# 3-Bromopyruvate-treated versus water-treated human Hep-G2 cells: HILIC positive-mode metabolites

Hep-G2 human hepatoblastoma cells were exposed for 2 h to 78.9 µM 3-bromopyruvic acid or to its water vehicle; this dose was estimated to lower viability by 10%. 3-Bromopyruvate is an alkylating pyruvate analogue that inhibits glycolytic enzymes such as GAPDH and hexokinase, depleting cellular ATP. Washed cells were quenched, extracted with methanol and analysed by HILIC LC-MS in positive ion mode.

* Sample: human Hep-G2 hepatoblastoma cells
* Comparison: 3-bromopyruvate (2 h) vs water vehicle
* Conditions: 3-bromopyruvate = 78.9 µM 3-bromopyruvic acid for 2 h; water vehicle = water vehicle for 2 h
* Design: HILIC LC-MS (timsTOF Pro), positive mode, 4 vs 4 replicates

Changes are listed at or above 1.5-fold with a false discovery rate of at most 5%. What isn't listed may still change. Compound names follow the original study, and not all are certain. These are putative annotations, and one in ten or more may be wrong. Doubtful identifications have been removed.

Of 61 compounds tested, 7 were higher and 9 lower in “3-bromopyruvate” than in “water vehicle”.

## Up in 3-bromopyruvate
metabolite,factor,replicates_agreeing
CAR 16:0,35-fold,4/4
CAR 18:1,20-fold,4/4
CDP-ethanolamine,9.3-fold,4/4
CAR 18:0,2.6-fold,4/4
CAR 3:0,2.4-fold,4/4
Thiamine,2.2-fold,4/4
Arginine,1.5-fold,3/3

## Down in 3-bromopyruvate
metabolite,factor,replicates_agreeing
CAR 4:0,14-fold,4/4
dAMP,13-fold,4/4
Nicotinamide,3.2-fold,4/4
PC 18:1_18:1,2.6-fold,4/4
AMP,2-fold,4/4
PC 16:0_18:1,1.9-fold,4/4
UMP,1.8-fold,4/4
PC 14:0_18:1,1.7-fold,4/4
S-Adenosylhomocysteine,1.6-fold,4/4

Long-chain acylcarnitines rise steeply (CAR 16:0 and CAR 18:1 by 20-35-fold), whereas butyrylcarnitine (CAR 4:0) and dAMP fall more than tenfold. CDP-ethanolamine also increases. Several other mitochondrial and redox toxicants produce a similar, mostly weaker, pattern of change, so part of this response may reflect general energy stress.